Metabolites detected in mouse C2C12 myotubes by negative-mode HILIC LC-MS

Mouse C2C12 myoblasts were differentiated into myotubes in low-serum medium and left untreated, as controls for a resveratrol exposure experiment. Polar metabolites were extracted with cold methanol and measured by hydrophilic-interaction LC-MS in negative ion mode, with identities matched to standards where available.

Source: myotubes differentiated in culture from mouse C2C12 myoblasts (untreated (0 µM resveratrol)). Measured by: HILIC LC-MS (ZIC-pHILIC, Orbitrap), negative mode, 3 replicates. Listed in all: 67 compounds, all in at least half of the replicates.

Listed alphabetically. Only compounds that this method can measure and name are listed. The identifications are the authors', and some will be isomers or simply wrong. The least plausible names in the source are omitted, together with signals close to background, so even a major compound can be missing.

compound	detected_in
6-Phosphogluconic acid	3/3
Adenine	3/3
AMP	3/3
Arginine	3/3
Argininosuccinic acid	3/3
Asparagine	3/3
Aspartic acid	3/3
ATP	3/3
CAR 2:0	3/3
CAR 4:0	3/3
CDP	3/3
CDP-choline	3/3
Citric acid	3/3
Creatine	3/3
Creatinine	3/3
CTP	3/3
Diphosphoglyceric acid	3/3
Fumaric acid	3/3
GDP	3/3
Gluconic acid	3/3
Glutamic acid	3/3
Glutamine	3/3
Glutathione disulfide	3/3
Glycerol 2-phosphate	3/3
Glycerophosphocholine	3/3
GMP	3/3
GTP	3/3
Histidine	3/3
Hypoxanthine	3/3
IMP	3/3
Inosine	3/3
Kynurenine	3/3
Lysine	3/3
Malic acid	3/3
Methionine	3/3
myo-Inositol	3/3
N-Acetylglutamic acid	3/3
NAD+	3/3
NADH	3/3
NADP+	3/3
NADPH	3/3
Nicotinamide	2/3
Ophthalmic acid	3/3
Ornithine	2/3
Pantothenic acid	3/3
Pentose phosphate	3/3
Phenylalanine	3/3
Phosphocreatine	3/3
Proline	3/3
S-Adenosylhomocysteine	3/3
S-Adenosylmethionine	3/3
Sedoheptulose 7-phosphate	3/3
Serine	3/3
Succinic acid	3/3
Taurine	3/3
Threonine	3/3
Tryptophan	3/3
Tyrosine	3/3
UDP	3/3
UDP-glucose	3/3
UDP-glucuronic acid	3/3
UDP-N-acetylglucosamine	3/3
UMP	3/3
Uracil	3/3
Uric acid	3/3
Uridine	3/3
UTP	3/3

Creatine and phosphocreatine are detected, as expected for muscle-lineage cells with a creatine kinase energy buffer. The list also covers nucleotides, sugar nucleotides, redox cofactors and amino acids.